## Lipids detected in negative ion mode in tear fluid from healthy human eyes

Tears were collected from healthy volunteers by placing a Schirmer paper strip in the lower conjunctival sac for five minutes, and lipids were extracted from the strip and analysed by reversed-phase LC-MS/MS in negative ion mode. Schirmer strips take up the aqueous tear fluid together with shed ocular surface cells and some of the meibomian oil that forms the outer lipid layer of the tear film.

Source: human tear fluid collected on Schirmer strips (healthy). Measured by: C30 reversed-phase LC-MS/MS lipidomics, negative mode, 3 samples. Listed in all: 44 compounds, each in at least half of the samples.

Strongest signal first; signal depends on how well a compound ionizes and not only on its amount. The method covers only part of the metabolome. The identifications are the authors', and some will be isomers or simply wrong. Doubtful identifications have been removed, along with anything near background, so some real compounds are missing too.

| Rank | Compound |
| --- | --- |
| 1 | FA 20:4 |
| 2 | PC 16:0_18:2 |
| 3 | LPE 18:0 |
| 4 | PI 18:0_18:2 |
| 5 | PC 18:0_18:2 |
| 6 | LPC 18:0 |
| 7 | Stearic acid |
| 8 | PE 18:1_18:2 |
| 9 | LPC 18:2 |
| 10 | LPC 18:1 |
| 11 | PI 16:0_18:1 |
| 12 | FA 18:2 |
| 13 | FA 16:1 |
| 14 | PI 18:0_20:4 |
| 15 | Cer 18:1;O2/16:0 |
| 16 | LPI 18:0 |
| 17 | Palmitic acid |
| 18 | LPC 16:0 |
| 19 | FA 18:1 |
| 20 | PI 18:0_18:1 |
| 21 | FA 26:1 |
| 22 | FA 22:6 |
| 23 | PI 18:0_20:3 |
| 24 | PA 16:0_18:1 |
| 25 | Behenic acid |
| 26 | LPE 16:1 |
| 27 | FA 22:5 |
| 28 | PI 16:0_20:4 |
| 29 | PI 18:1_20:4 |
| 30 | PS 16:0_18:1 |
| 31 | LPC 16:1 |
| 32 | PE 16:0_22:6 |
| 33 | FA 24:1 |
| 34 | SM 40:2;O2 |
| 35 | FA 20:1 |
| 36 | Lignoceric acid |
| 37 | Myristic acid |
| 38 | FA 20:3 |
| 39 | LPC 15:0 |
| 40 | PE 18:1_20:4 |
| 41 | PA 18:0_18:1 |
| 42 | Heptadecanoic acid |
| 43 | LPE 20:4 |
| 44 | FA 20:2 |

Free arachidonic acid and other free fatty acids rank near the top alongside phosphatidylcholines, phosphatidylinositols and lysophospholipids. Membrane phospholipids such as these likely come partly from epithelial cells shed into the strip, not only from the secreted tear film.